**Glu-Leu**

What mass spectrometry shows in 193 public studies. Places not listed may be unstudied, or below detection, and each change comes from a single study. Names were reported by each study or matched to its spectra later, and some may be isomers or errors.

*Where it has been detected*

- feces (Mus musculus)	22 studies
- feces (Homo sapiens)	14 studies
- blood serum (Mus musculus)	8 studies
- liver (Mus musculus)	7 studies
- colon contents (Mus musculus)	5 studies
- rumen fluid (Bos taurus)	4 studies
- blood serum (Homo sapiens)	4 studies
- cecal contents (Mus musculus)	4 studies
- feces (Rattus norvegicus)	4 studies
- saliva (Homo sapiens)	3 studies
- colon (Mus musculus)	3 studies
- cecal contents (Gallus gallus)	2 studies
- blood plasma (Homo sapiens)	2 studies
- heart (Mus musculus)	2 studies
- blood plasma (Mus musculus)	2 studies
- cecal contents (Rattus norvegicus)	2 studies
- liver (Rattus norvegicus)	2 studies
- biceps femoris muscle (Sus scrofa)	2 studies
- intestinal contents (Acrossocheilus fasciatus)	1 study
- salivary gland (Aedes aegypti)	1 study
- whole body (Anopheles coluzzii with Plasmodium falciparum)	1 study
- hindgut (Apis mellifera)	1 study
- liver (Aquarana catesbeiana)	1 study
- leaf (Arabidopsis thaliana)	1 study
- leaf (Arabidopsis thaliana with Botrytis cinerea)	1 study
- whole plant (Arabidopsis thaliana)	1 study
- polyp (Aurelia coerulea)	1 study
- polyp (Aurelia coerulea with Bacillus paramycoides)	1 study
- fruiting body (Auricularia heimuer)	1 study
- cultured cells (Bacillus siamensis)	1 study
- whole larva (Bombyx mori)	1 study
- rumen fluid (Bos grunniens)	1 study
- rectal contents (Bos taurus)	1 study
- feces (Bos taurus)	1 study
- inflorescence (Cannabis sativa)	1 study
- blood plasma (Capra hircus)	1 study
- skeletal muscle (Capra hircus)	1 study
- rumen fluid (Capra hircus)	1 study
- blood serum (Capra hircus)	1 study
- seed (Chenopodium album)	1 study
- seed (Chenopodium formosanum)	1 study
- seed (Chenopodium quinoa)	1 study
- cultured cells (Chlorella sp.)	1 study
- pistil (Clematis)	1 study
- sperm (Crassostrea gigas)	1 study
- root (Cucurbita pepo)	1 study
- hindgut (Cyprinus carpio)	1 study
- hindgut (Cyprinus carpio with Aeromonas hydrophila)	1 study
- intestinal contents (Cyprinus carpio)	1 study
- mycelium (Diaporthe nobilis with Bacillus velezensis)	1 study
- bulbil (Dioscorea polystachya)	1 study
- hepatopancreas (Eriocheir sinensis)	1 study
- cultured cells (Escherichia coli)	1 study
- cecum (Gallus gallus)	1 study
- jejunal contents (Gallus gallus)	1 study
- liver (Gallus gallus)	1 study
- subcutaneous adipose tissue (Gallus gallus domesticus)	1 study
- tuber (Gastrodia elata with Heyndrickxia coagulans)	1 study
- leaf (Glycine max)	1 study
- root (Glycine max)	1 study
- seed (Glycine max)	1 study
- stem (Glycine max)	1 study
- cultured cells (Hannaella zeae)	1 study
- cultured cells (Helicobacter pylori)	1 study
- T47D cells (Homo sapiens)	1 study
- colorectal tumor (Homo sapiens)	1 study
- bronchoalveolar lavage fluid (Homo sapiens with Mycoplasma pneumoniae)	1 study
- HCT116 cells (Homo sapiens)	1 study
- bronchoalveolar lavage fluid (Homo sapiens)	1 study
- A549 cells (Homo sapiens)	1 study
- breast milk (Homo sapiens)	1 study
- gastric cancer cell lines (Homo sapiens)	1 study
- A2780/DDP cells (Homo sapiens)	1 study
- colorectum (Homo sapiens)	1 study
- cultured cells (Klebsiella pneumoniae)	1 study
- flower bud (Malus domestica)	1 study
- feces (Manis javanica with Manis pentadactyla)	1 study
- intestinal contents (Micropterus salmoides)	1 study
- tumor-associated macrophages (Mus musculus)	1 study
- feces (Mus musculus with Rhizopus microsporus)	1 study
- brain (Mus musculus)	1 study
- hepatocellular carcinoma (Mus musculus)	1 study
- RAW264.7 cells (Mus musculus)	1 study
- KPC cells (Mus musculus)	1 study
- feces (Mus musculus with Saccharomyces boulardii)	1 study
- CD4+ T cells (Mus musculus)	1 study
- subcutaneous adipose tissue (Mus musculus)	1 study
- colonic contents (Mus musculus)	1 study
- gut contents (Mus musculus)	1 study
- intestinal contents (Mus musculus)	1 study
- intestinal contents (Mus musculus with Escherichia coli)	1 study
- stomach (Mus musculus)	1 study
- kidney (Mus musculus)	1 study
- seed (Oryza sativa)	1 study
- seedling shoot (Oryza sativa)	1 study
- rumen fluid (Ovis aries)	1 study
- feces (Ovis aries)	1 study
- blood serum (Ovis aries)	1 study
- cultured cells (Pasteurella multocida)	1 study
- mycelium (Penicillium italicum)	1 study
- hemolymph (Plagiodera versicolora)	1 study
- leaf (Populus deltoides)	1 study
- phloem (Populus deltoides)	1 study
- cultured cells (Pseudomonas umsongensis)	1 study
- colon (Rattus norvegicus)	1 study
- esophagus (Rattus norvegicus)	1 study
- blood plasma (Rattus norvegicus)	1 study
- thallus (Riccia gougetiana)	1 study
- shoot (Secale cereale)	1 study
- intestine (Seriola dumerili)	1 study
- liver (Silurus meridionalis)	1 study
- intestinal contents (Siniperca chuatsi)	1 study
- fruit (Solanum lycopersicum)	1 study
- cultured cells (Streptomyces coelicolor)	1 study
- cecal content (Sus scrofa)	1 study
- colon contents (Sus scrofa)	1 study
- jejunum (Sus scrofa)	1 study
- ileum (Sus scrofa)	1 study
- feces (Trachemys scripta elegans)	1 study
- leaf (Triticum aestivum)	1 study
- mycelium (Verticillium dahliae)	1 study
- cane (Vitis vinifera)	1 study
- soil (microbial community with Glycine max)	1 study
- rhizosphere soil (microbial community with Zea mays)	1 study
- rhizosphere soil (microbial community with Carthamus tinctorius)	1 study
- fermented vegetable (microbial community with Brassica napus with Allium chrysanthum)	1 study

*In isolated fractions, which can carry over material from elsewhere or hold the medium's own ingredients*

- cultured cells, culture medium (Akkermansia muciniphila)	1 study
- cultured cells, culture medium (Enterococcus faecium)	1 study
- leaf, nanovesicles (Eruca vesicaria subsp. sativa)	1 study
- root, root exudates (Glycine max)	1 study
- Caco-2 cells, culture medium (Homo sapiens)	1 study
- cultured cells, culture medium (Lacticaseibacillus rhamnosus)	1 study
- cultured cells, culture medium (Limosilactobacillus fermentum)	1 study
- bone marrow-derived macrophages, culture medium (Mus musculus)	1 study
- cultured cells, culture medium (Myxococcus xanthus)	1 study
- cultured cells, culture medium (Pseudarthrobacter oxydans)	1 study
- cultured cells, culture medium (Rhizopus microsporus)	1 study

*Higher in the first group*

- chronic kidney disease vs healthy, in human serum: 1.8× (n=9)
- LPS+OVA airway inflammation vs PBS control, females, in caecal contents of juvenile BALB/c mice: 3.3× (n=5)
- Sphingomonas paucimobilis-conditioned vs uninoculated LB medium, in LB broth culture supernatant for Sphingomonas paucimobilis: 4.7× (n=3)
- DSS-induced colitis vs healthy, in feces of mice: 2.4× (n=9)
- Rosenbergiella nectarea mono-colonization vs germ-free, in hemolymph of third-instar Plagiodera versicolora larvae: 3.5× (n=3)
- tobacco–safflower rotation at Longpan vs soybean–safflower rotation at Chenghai, in rhizosphere soil of flowering safflower (Carthamus tinctorius) in field plots in Yunnan: 10× (n=6)
- apple orchard intercropping at Lijiang vs soybean–safflower rotation at Chenghai, in rhizosphere soil of flowering safflower (Carthamus tinctorius) in field plots in Yunnan: 15× (n=6)
- 200 mM NaCl vs water (1 day), in roots of Cucurbita pepo cv. Xinhu 105 seedlings: 2.9× (n=3)
- high-protein low-oil substitution line vs Suinong14, in roots of Glycine max plants at 85 days: 1.7× (n=6)
- 42 vs 28 days after flowering, cultivar Nongken 58, in developing grains of field-grown Oryza sativa: 2.5× (n=4)

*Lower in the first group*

- cisplatin (10 µM, 24 h) vs control, in cisplatin-resistant human A2780/DDP ovarian cancer cells: 2.8× (n=3)
- Newcastle disease virus infection (MOI 3, 24 h) vs mock, in human A549 lung carcinoma cells: 1.7× (n=5)
- maturation stage (about 175-180 days) vs expansion stage (115 days), in bulbils of field-grown Tiegun yam (Dioscorea polystachya): 1.8× (n=6)
- pvdA deletion vs wild type, both grown with 2.0 mg/L cadmium, in cells of Pseudomonas umsongensis strain CR14: 4.9× (n=6)
- ANIT-induced cholestasis vs vehicle control, in feces of male Sprague-Dawley rats: 1.9× (n=6)
- fermentation day 5 vs day 0, in Huang Suan fermented vegetable made from young rapeseed pods and Allium chrysanthum: 2.6× (n=3)
- fermentation day 10 vs day 0, in Huang Suan fermented vegetable made from young rapeseed pods and Allium chrysanthum: 9.3× (n=3)
- fermentation day 15 vs day 0, in Huang Suan fermented vegetable made from young rapeseed pods and Allium chrysanthum: 3.7× (n=3)
- fermentation day 20 vs day 0, in Huang Suan fermented vegetable made from young rapeseed pods and Allium chrysanthum: 5.1× (n=3)
- dietary Cetobacterium somerae LY-01 vs none, both on a high-fat diet, in intestinal contents of largemouth bass (Micropterus salmoides): 1.5× (n=6)
- hydrogen-rich water vs water, both with 200 mM NaCl (1 day), in roots of Cucurbita pepo cv. Xinhu 105 seedlings: 1.5× (n=3)
- 10 vs 7 days after flowering, cultivar 9311, in developing grains of field-grown Oryza sativa: 1.7× (n=4)
- 14 vs 10 days after flowering, cultivar 9311, in developing grains of field-grown Oryza sativa: 3.5× (n=4)
- 28 vs 14 days after flowering, cultivar 9311, in developing grains of field-grown Oryza sativa: 4.6× (n=4)
- 28 vs 14 days after flowering, cultivar Nipponbare, in developing grains of field-grown Oryza sativa: 6.2× (n=4); this study has 2 more such comparisons